Free volatile compounds in Tocai Friulano wine from fully irrigated vines

Tocai Friulano, a white Vitis vinifera cultivar, was grown in the open field with full irrigation. The pressed clear juice was fermented with a commercial Saccharomyces cerevisiae strain, and wines from two seasons were aged without malolactic fermentation. The free volatile fraction was isolated by solid-phase extraction and analysed by GC-MS/MS.

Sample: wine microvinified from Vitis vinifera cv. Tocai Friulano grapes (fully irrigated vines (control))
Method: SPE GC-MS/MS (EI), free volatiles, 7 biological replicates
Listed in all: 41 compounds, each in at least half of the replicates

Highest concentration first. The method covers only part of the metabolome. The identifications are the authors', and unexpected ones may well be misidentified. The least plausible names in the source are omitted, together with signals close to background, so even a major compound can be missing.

Acetic acid; Diethyl succinate; Isoamyl alcohol; Tyrosol; Ethyl lactate; Capric acid; Diethyl malate; Monoethyl succinate; Hexyl acetate; 2,3-Butanediol; Ethyl hexanoate; 1-Hexanol; Ethyl decanoate; Isovaleric acid; Ethyl butyrate; Isoamyl acetate; gamma-Butyrolactone; Caprylic acid; Butyric acid; Caproic acid; Ethyl octanoate; Pantolactone; 5-Ethoxydihydro-2(3H)-furanone; 3-(Methylthio)-1-propanol.
trans-3-Hexen-1-ol; Benzyl alcohol; 2-Phenylethanol; Benzaldehyde; Phenethyl acetate; cis-3-Hexen-1-ol; 1-Octen-3-ol; 2-Methoxy-4-vinylphenol; Isobutyric acid; Apocynin; Vanillin; Tryptophol; Linalool; Citronellol; trans-Linalool oxide; cis-Linalool oxide; alpha-Terpineol.

Fermentation-derived compounds dominate: acetic acid, diethyl succinate, isoamyl alcohol, tyrosol and ethyl lactate, followed by fatty acid ethyl esters and medium-chain acids. Monoterpenes such as linalool, the linalool oxides and alpha-terpineol are minor. They are given relative to one internal standard, so rankings across chemically different compounds are approximate.